Amino acids in bovine mammary epithelial cells given valine as their only essential amino acid, compared with cells deprived of all essential amino acids

Primary mammary epithelial cells from dairy cows were starved of serum overnight. They were then kept for 6 hours in DMEM-F12 lacking all essential amino acids, either alone or with L-valine restored to its normal medium concentration. Valine is a branched-chain essential amino acid that cattle must obtain from the diet, and it is a building block of milk proteins such as casein. Cellular amino acids and related amines were measured by targeted LC-MS/MS.

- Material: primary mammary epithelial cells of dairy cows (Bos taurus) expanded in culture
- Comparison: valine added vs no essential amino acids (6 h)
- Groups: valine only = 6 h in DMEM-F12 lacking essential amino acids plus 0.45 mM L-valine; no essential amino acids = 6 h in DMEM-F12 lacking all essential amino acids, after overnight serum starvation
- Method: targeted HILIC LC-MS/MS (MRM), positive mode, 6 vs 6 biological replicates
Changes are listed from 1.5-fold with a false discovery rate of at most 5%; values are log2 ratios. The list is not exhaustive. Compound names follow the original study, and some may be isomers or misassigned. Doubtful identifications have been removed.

Of 20 compounds compared, 1 was higher and 1 lower in “valine only” than in “no essential amino acids”.

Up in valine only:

| metabolite | log2 fold change | q |
| --- | --- | --- |
| Valine | +2.7 | 0.005 |

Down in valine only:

| name | log2 fold change | q |
| --- | --- | --- |
| Tyrosine | -0.8 | 0.0002 |

Intracellular valine rises several-fold, which fits uptake of the valine added to the medium. Tyrosine falls modestly. The six replicates per group are culture wells of one expanded primary cell population, not cells from six separate cows.